== SM 18:2;O2/22:0 ==

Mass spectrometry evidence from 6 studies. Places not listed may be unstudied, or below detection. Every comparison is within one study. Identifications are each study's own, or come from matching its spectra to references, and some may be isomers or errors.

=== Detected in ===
* blood plasma (Homo sapiens)	3 studies
* blood (Homo sapiens)	1 study
* milk (Mus musculus)	1 study
* liver (Mus musculus)	1 study
* eye (Mus musculus)	1 study
* bone marrow-derived megakaryocytes (Mus musculus)	1 study